== Metabolites of moon jellyfish (Aurelia coerulea) polyps kept in seawater, negative-ion LC-MS ==

Polyps are the attached, asexually budding stage of the moon jellyfish. Here polyps were kept for 32 days in normal seawater in multiwell plates and fed brine shrimp nauplii periodically. They then served as the untreated control for a bacterial co-culture experiment. Each sample pools many whole polyps, extracted in methanol–water and profiled by untargeted reverse-phase LC-MS in negative ion mode.

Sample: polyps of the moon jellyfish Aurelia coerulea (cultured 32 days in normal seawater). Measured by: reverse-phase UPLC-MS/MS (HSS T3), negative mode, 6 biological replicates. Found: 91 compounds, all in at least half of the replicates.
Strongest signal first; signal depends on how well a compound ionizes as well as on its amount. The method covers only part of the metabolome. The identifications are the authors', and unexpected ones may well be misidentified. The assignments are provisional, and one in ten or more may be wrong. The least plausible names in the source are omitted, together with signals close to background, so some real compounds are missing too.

LPE P-18:0
Inosine
LPE 18:0
Uridine
Deoxyinosine
Guanosine
LPC 20:4
LPI 18:0
Tyrosine
Glutamic acid
Phenylalanine
LPE 18:1
Tryptophan
Taurine
Ile-Pro
gamma-Glu-Glu
PE P-18:0_20:4
Phosphate
LPC 18:2
Malic acid
Glu-Leu
LPE 16:0
Succinic acid
LPE 20:5
LPC 16:1
Val-Ile
Leu-Leu
Val-Leu
Ser-Ile
Pantetheine
Citric acid
Gly-Glu
Gly-Leu
Riboflavin
Asn-Ile
Leu-Glu
Glu-Phe
Leu-Val
Leu-Ala
UMP
Thr-Leu
Ile-Ile
Glucosamine 6-phosphate
dCMP
2-Methylguanosine
Glu-Tyr
Val-Val
Leu-Asp
Xanthosine
N-Acetylmethionine
Gly-Tyr
Leu-Ile
Ser-Leu
gamma-Glu-Val
Glycerol 3-phosphate
gamma-Glu-Ala
Val-Tyr
Methionine
Asp-Phe
Ala-Phe
gamma-Glu-Ile
gamma-Glu-Met
Thr-Ile
dAMP
Phenylpyruvic acid
LPC 14:0
Asn-Phe
Aconitic acid
Isocitric acid
Hypoxanthine
Arg-Pro
Ile-Tyr
Glycerophosphoinositol
Val-Asn
Asparagine
Histidine
Xanthine
Threonine
Gly-Val
Ile-Phe
N6-Acetyllysine
Gly-Gln
Ribulose 5-phosphate
2-Oxoglutaric acid
Ser-Gln
AMP
His-Leu
Glyceric acid
Hypotaurine
Citrulline
IMP

Lysophosphatidylethanolamines, especially the plasmalogen form with an 18:0 chain, lead the list alongside nucleosides such as inosine, uridine and guanosine. Many short dipeptides are detected, which may partly reflect digestion of the nauplii the polyps were fed. Taurine, common in marine invertebrates, is also prominent.